Title: Arg-His

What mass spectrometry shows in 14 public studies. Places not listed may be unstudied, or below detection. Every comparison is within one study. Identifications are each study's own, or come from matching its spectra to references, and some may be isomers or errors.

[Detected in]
feces (Mus musculus)  3 studies
blood serum (Bos taurus)  1 study
liver (Eleutheronema tetradactylum)  1 study
cecal contents (Gallus gallus)  1 study
diabetic foot ulcer (Homo sapiens with Staphylococcus aureus)  1 study
seminal plasma (Homo sapiens)  1 study
A549 cells (Homo sapiens)  1 study
A549 cells (Homo sapiens with Alphainfluenzavirus influenzae)  1 study
feces (Mus musculus with Rhizopus microsporus)  1 study
tumor-associated macrophages (Mus musculus)  1 study
colon contents (Mus musculus)  1 study
gill (Penaeus vannamei)  1 study
intestine (Seriola dumerili)  1 study

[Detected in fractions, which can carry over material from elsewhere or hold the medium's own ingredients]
cultured cells, culture medium (Enterococcus faecium)  1 study

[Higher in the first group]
gonadotropin-treated idiopathic hypogonadotropic hypogonadism vs healthy, in seminal plasma of men: 1.5x (n=13)